Loliolide

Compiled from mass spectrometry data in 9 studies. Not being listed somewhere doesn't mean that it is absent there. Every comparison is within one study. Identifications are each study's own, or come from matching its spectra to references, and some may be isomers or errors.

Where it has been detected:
cultured cells (Alexandrium pacificum) | 1 study
tea infusion (Camellia sinensis) | 1 study
leaf (Chimonobambusa quadrangularis) | 1 study
cultured cells (Chlorella sp.) | 1 study
leaf (Nicotiana tabacum) | 1 study
cultured cells (Pseudo-nitzschia multistriata) | 1 study
whole plant (Spirodela polyrhiza) | 1 study
leaf (Undaria pinnatifida) | 1 study
flower (Vitex negundo) | 1 study
stem (Vitex negundo) | 1 study
leaf (Vitex negundo) | 1 study

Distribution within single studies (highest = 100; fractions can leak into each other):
Vitex negundo: leaf 100, flower 13, stem 11

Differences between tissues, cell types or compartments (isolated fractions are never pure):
Vitex negundo; flower vs leaf: 7.6-fold lower (n=3)
Vitex negundo; stem vs leaf: 9.3-fold lower (n=3)